## UMP (entries 1 to 276 of 552)

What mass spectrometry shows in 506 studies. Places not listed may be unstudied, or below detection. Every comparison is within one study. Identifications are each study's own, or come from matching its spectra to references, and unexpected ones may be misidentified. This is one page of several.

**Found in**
- liver (Mus musculus) | 33 studies
- feces (Mus musculus) | 15 studies
- rumen fluid (Bos taurus) | 8 studies
- blood (Homo sapiens) | 7 studies
- brain (Mus musculus) | 7 studies
- blood serum (Mus musculus) | 7 studies
- heart (Mus musculus) | 7 studies
- cultured cells (Staphylococcus aureus) | 6 studies
- cultured cells (Escherichia coli) | 5 studies
- cecal contents (Mus musculus) | 5 studies
- cultured cells (Saccharomyces cerevisiae) | 5 studies
- feces (Homo sapiens) | 4 studies
- blood plasma (Mus musculus) | 4 studies
- colon contents (Mus musculus) | 4 studies
- longissimus dorsi muscle (Ovis aries) | 4 studies
- liver (Rattus norvegicus) | 4 studies
- cultured cells (Salmonella enterica) | 4 studies
- root (Glycine max) | 3 studies
- saliva (Homo sapiens) | 3 studies
- blood plasma (Homo sapiens) | 3 studies
- A549 cells (Homo sapiens) | 3 studies
- AGS cells (Homo sapiens) | 3 studies
- breast milk (Homo sapiens) | 3 studies
- bone marrow-derived dendritic cells (Mus musculus) | 3 studies
- hippocampus (Mus musculus) | 3 studies
- intestinal contents (Mus musculus) | 3 studies
- gastrocnemius muscle (Mus musculus) | 3 studies
- kidney (Mus musculus) | 3 studies
- cultured cells (Schizosaccharomyces pombe) | 3 studies
- rectal contents (Bos taurus) | 2 studies
- leaf (Camellia sinensis) | 2 studies
- seed (Chenopodium quinoa) | 2 studies
- cultured cells (Chlorella sp.) | 2 studies
- intestinal contents (Cyprinus carpio) | 2 studies
- liver (Eleutheronema tetradactylum) | 2 studies
- cecal contents (Gallus gallus) | 2 studies
- seed (Glycine max) | 2 studies
- cultured cells (Helicobacter pylori) | 2 studies
- HEK293 cells (Homo sapiens) | 2 studies
- HepG2 cells (Homo sapiens) | 2 studies
- U2OS cells (Homo sapiens) | 2 studies
- colon (Homo sapiens) | 2 studies
- HEK293T cells (Homo sapiens) | 2 studies
- red blood cells (Homo sapiens) | 2 studies
- cultured cells (Komagataella phaffii) | 2 studies
- promastigotes (Leishmania donovani) | 2 studies
- cultured cells (Microcystis aeruginosa) | 2 studies
- lung (Mus musculus) | 2 studies
- stomach (Mus musculus) | 2 studies
- RAW264.7 cells (Mus musculus) | 2 studies
- tumor-associated macrophages (Mus musculus) | 2 studies
- colon (Mus musculus) | 2 studies
- skeletal muscle (Mus musculus) | 2 studies
- liver tumor (Mus musculus) | 2 studies
- cerebral cortex (Mus musculus) | 2 studies
- quadriceps muscle (Mus musculus) | 2 studies
- embryonic fibroblasts (Mus musculus) | 2 studies
- bone marrow-derived macrophages (Mus musculus) | 2 studies
- cultured cells (Mycobacterium tuberculosis) | 2 studies
- leaf (Nicotiana tabacum) | 2 studies
- liver (Oncorhynchus mykiss) | 2 studies
- rumen fluid (Ovis aries) | 2 studies
- cultured cells (Pseudomonas aeruginosa) | 2 studies
- cecal contents (Rattus norvegicus) | 2 studies
- fruit (Solanum lycopersicum) | 2 studies
- leaf (Solanum tuberosum) | 2 studies
- immature Sertoli cells (Sus scrofa) | 2 studies
- biceps femoris muscle (Sus scrofa) | 2 studies
- Sertoli cells (Sus scrofa) | 2 studies
- bloodstream form (Trypanosoma brucei) | 2 studies
- cultured cells (Acidithiobacillus ferrooxidans) | 1 study
- intestinal contents (Acrossocheilus fasciatus) | 1 study
- salivary gland (Aedes aegypti) | 1 study
- cultured cells (Aeromonas veronii) | 1 study
- cultured cells (Alexandrium pacificum) | 1 study
- leaf (Amaranthus caudatus) | 1 study
- leaf (Amaranthus cruentus) | 1 study
- leaf (Amaranthus hypochondriacus) | 1 study
- embryo (Anopheles gambiae) | 1 study
- brain (Apis mellifera) | 1 study
- hindgut (Apis mellifera) | 1 study
- abdomen (Apis mellifera) | 1 study
- liver (Aquarana catesbeiana) | 1 study
- root (Arabidopsis thaliana) | 1 study
- whole plant (Arabidopsis thaliana) | 1 study
- leaf (Arabidopsis thaliana) | 1 study
- leaf (Arabidopsis thaliana with Pseudomonas syringae) | 1 study
- cell suspension culture (Arabidopsis thaliana) | 1 study
- leaf (Arachis hypogaea) | 1 study
- mycelium (Aspergillus fumigatus) | 1 study
- polyp (Aurelia coerulea) | 1 study
- polyp (Aurelia coerulea with Bacillus paramycoides) | 1 study
- cultured cells (Auxenochlorella pyrenoidosa) | 1 study
- leaf (Avena sativa) | 1 study
- coelomic fluid (Azumapecten farreri) | 1 study
- cultured cells (Bacillus siamensis) | 1 study
- taproot (Beta vulgaris) | 1 study
- brain (Bombus terrestris) | 1 study
- midgut (Bombyx mori) | 1 study
- whole organism (Bombyx mori) | 1 study
- Malpighian tubules (Bombyx mori) | 1 study
- whole larva (Bombyx mori) | 1 study
- liver (Bos grunniens) | 1 study
- rumen fluid (Bos grunniens) | 1 study
- milk (Bos grunniens) | 1 study
- jejunum (Bos grunniens) | 1 study
- jejunum (Bos grunniens with Escherichia coli) | 1 study
- jejunum (Bos grunniens with Escherichia coli with Pediococcus pentosaceus) | 1 study
- liver (Bos taurus) | 1 study
- rumen epithelium (Bos taurus) | 1 study
- feces (Bos taurus) | 1 study
- blood serum (Bos taurus) | 1 study
- MDBK cells (Bos taurus) | 1 study
- colostrum (Bos taurus) | 1 study
- milk (Bos taurus) | 1 study
- milk (Bubalus bubalis) | 1 study
- leaf (Camelina sativa) | 1 study
- tea infusion (Camellia sinensis) | 1 study
- milk (Camelus bactrianus) | 1 study
- cultured cells (Candida albicans) | 1 study
- cultured cells (Candida glabrata) | 1 study
- cultured cells (Candidatus Fonsibacter ubiquis) | 1 study
- ovary (Canis lupus familiaris) | 1 study
- inflorescence (Cannabis sativa) | 1 study
- skeletal muscle (Capra hircus) | 1 study
- rectal contents (Capra hircus) | 1 study
- rumen fluid (Capra hircus) | 1 study
- ovary (Capra hircus) | 1 study
- uterus (Capra hircus) | 1 study
- pericarp (Capsicum annuum) | 1 study
- seed (Capsicum annuum) | 1 study
- placenta (Capsicum annuum) | 1 study
- calyx (Capsicum annuum) | 1 study
- fruit stalk (Capsicum annuum) | 1 study
- shoot apical meristem (Carica papaya) | 1 study
- cultured cells (Chaetoceros affinis) | 1 study
- seed (Chenopodium album) | 1 study
- seed (Chenopodium formosanum) | 1 study
- cultured cells (Chlamydomonas reinhardtii) | 1 study
- cultured cells (Chlorella) | 1 study
- Vero cells (Chlorocebus aethiops) | 1 study
- cultured cells (Chromochloris zofingiensis) | 1 study
- fruit pith (Citrus reticulata) | 1 study
- pistil (Clematis) | 1 study
- cultured cells (Comamonas testosteroni) | 1 study
- visceral mass (Corbicula fluminea) | 1 study
- sperm (Crassostrea gigas) | 1 study
- oocytes (Crassostrea gigas) | 1 study
- CHO cells (Cricetulus griseus) | 1 study
- root (Cucurbita pepo) | 1 study
- mycelium (Cytospora chrysosperma) | 1 study
- larva (Danio rerio) | 1 study
- bulbil (Dioscorea polystachya) | 1 study
- whole body (Drosophila melanogaster) | 1 study
- head (Drosophila melanogaster) | 1 study
- brain (Eleutheronema tetradactylum) | 1 study
- intestine (Eleutheronema tetradactylum) | 1 study
- biofilm (Enterococcus faecalis) | 1 study
- epidermis (Epinephelus fuscoguttatus x Epinephelus lanceolatus) | 1 study
- milk (Equus asinus) | 1 study
- milk (Equus caballus) | 1 study
- hepatopancreas (Eriocheir sinensis) | 1 study
- cultured cells (Euglena gracilis) | 1 study
- mycelium (Fusarium oxysporum) | 1 study
- lung (Gallus gallus) | 1 study
- lung (Gallus gallus with Avian orthoavulavirus 1) | 1 study
- breast muscle (Gallus gallus) | 1 study
- cecum (Gallus gallus) | 1 study
- jejunal contents (Gallus gallus) | 1 study
- subcutaneous adipose tissue (Gallus gallus domesticus) | 1 study
- tuber (Gastrodia elata with Heyndrickxia coagulans) | 1 study
- cultured cells (Gephyrocapsa oceanica) | 1 study
- trophozoites (Giardia duodenalis) | 1 study
- trophozoites (Giardia duodenalis with Giardia lamblia virus) | 1 study
- mycelium (Glomerella cingulata) | 1 study
- hypocotyl (Glycine max with Rhizoctonia solani) | 1 study
- stem (Glycine max) | 1 study
- cultured cells (Hannaella zeae) | 1 study
- erythroblasts (Homo sapiens) | 1 study
- liver (Homo sapiens) | 1 study
- HONE-1 cells (Homo sapiens) | 1 study
- HL-60 cells (Homo sapiens) | 1 study
- MT-4 cells (Homo sapiens) | 1 study
- HCCLM3 cells (Homo sapiens) | 1 study
- myometrium (Homo sapiens) | 1 study
- HAP1 cells (Homo sapiens) | 1 study
- colorectal tumor (Homo sapiens) | 1 study
- NCI-H28 cells (Homo sapiens) | 1 study
- vaginal secretion (Homo sapiens) | 1 study
- vagina (Homo sapiens) | 1 study
- MDA-MB-231 cells (Homo sapiens) | 1 study
- brain organoids (Homo sapiens) | 1 study
- HCT116 cells (Homo sapiens) | 1 study
- Huh7 cells (Homo sapiens) | 1 study
- H1792 cells (Homo sapiens) | 1 study
- colostrum (Homo sapiens) | 1 study
- HK-2 cells (Homo sapiens) | 1 study
- engineered heart tissue (Homo sapiens) | 1 study
- dried blood spot (Homo sapiens) | 1 study
- diabetic foot ulcer (Homo sapiens with Staphylococcus aureus) | 1 study
- THLE-2 cells (Homo sapiens) | 1 study
- left atrial appendage (Homo sapiens) | 1 study
- SK-OV-3 cells (Homo sapiens) | 1 study
- monocytes (Homo sapiens) | 1 study
- CD14+ monocytes (Homo sapiens) | 1 study
- skin fibroblasts (Homo sapiens) | 1 study
- tear fluid (Homo sapiens) | 1 study
- seminal plasma (Homo sapiens) | 1 study
- platelets (Homo sapiens) | 1 study
- A549 cells (Homo sapiens with Alphainfluenzavirus influenzae) | 1 study
- pluripotent stem cells (Homo sapiens) | 1 study
- definitive endoderm (Homo sapiens) | 1 study
- biliary organoids (Homo sapiens) | 1 study
- Hep3B cells (Homo sapiens) | 1 study
- podocytes (Homo sapiens) | 1 study
- AGS cells (Homo sapiens with Helicobacter pylori) | 1 study
- AGS cells (Homo sapiens with Helicobacter pylori with Latilactobacillus sakei) | 1 study
- iPSC-derived neurons (Homo sapiens) | 1 study
- H1975 cells (Homo sapiens) | 1 study
- bronchial epithelial lining fluid (Homo sapiens) | 1 study
- Ramos cells (Homo sapiens) | 1 study
- ARPE-19 cells (Homo sapiens) | 1 study
- B cells (Homo sapiens) | 1 study
- B cells (Homo sapiens with Human gammaherpesvirus 4) | 1 study
- Jurkat cells (Homo sapiens) | 1 study
- PC-3M cells (Homo sapiens) | 1 study
- ciPTEC cells (Homo sapiens) | 1 study
- Calu-3 cells (Homo sapiens) | 1 study
- skin (Homo sapiens) | 1 study
- patient-derived xenograft tumor (Homo sapiens with Mus musculus) | 1 study
- sputum (Homo sapiens) | 1 study
- leukocytes (Homo sapiens) | 1 study
- THP-1 cells (Homo sapiens) | 1 study
- U-87 MG cells (Homo sapiens) | 1 study
- U-373MG cells (Homo sapiens) | 1 study
- MIA PaCa-2 cells (Homo sapiens) | 1 study
- uterine fluid (Homo sapiens) | 1 study
- SCC13 cells (Homo sapiens) | 1 study
- semen (Homo sapiens) | 1 study
- MCF-7 cells (Homo sapiens) | 1 study
- HSC-3 cells (Homo sapiens) | 1 study
- ciPTEC-14.4 cells (Homo sapiens) | 1 study
- NCI-H295R cells (Homo sapiens) | 1 study
- activated T cells (Homo sapiens) | 1 study
- milk (Homo sapiens) | 1 study
- small cell lung cancer cells (Homo sapiens) | 1 study
- Lu-139 xenograft tumor (Homo sapiens with Mus musculus) | 1 study
- xenograft tumor (Homo sapiens with Mus musculus) | 1 study
- glioblastoma xenograft (Homo sapiens with Mus musculus) | 1 study
- H9 embryonic stem cells (Homo sapiens) | 1 study
- regulatory T cells (Homo sapiens) | 1 study
- ascending aorta (Homo sapiens) | 1 study
- OVCAR-8 cells (Homo sapiens) | 1 study
- 786-O cells (Homo sapiens) | 1 study
- blood serum (Homo sapiens) | 1 study
- pancreas (Homo sapiens) | 1 study
- Panc 10.05 cells (Homo sapiens) | 1 study
- ISE6 cells (Ixodes scapularis) | 1 study
- ISE6 cells (Ixodes scapularis with Anaplasma phagocytophilum) | 1 study
- ISE6 cells (Ixodes scapularis with Borrelia burgdorferi) | 1 study
- ISE6 cells (Ixodes scapularis with Rickettsia buchneri) | 1 study
- mycelium (Kitasatospora aureofaciens) | 1 study
- cultured cells (Klebsiella pneumoniae) | 1 study
- cultured cells (Lactiplantibacillus plantarum) | 1 study
- intestinal contents (Larimichthys crocea) | 1 study
- promastigotes (Leishmania lainsoni) | 1 study
- axenic amastigotes (Leishmania lainsoni) | 1 study
- bud (Lycium barbarum) | 1 study
- anterior insular cortex (Macaca fascicularis) | 1 study
- parietal cortex (Macaca fascicularis) | 1 study
- primary visual cortex (Macaca fascicularis) | 1 study
- colon (Macaca fascicularis) | 1 study
- cultured cells (Mesorhizobium metallidurans) | 1 study
- glioblastoma (Mus musculus) | 1 study
- chondrocytes (Mus musculus) | 1 study
- duodenal contents (Mus musculus) | 1 study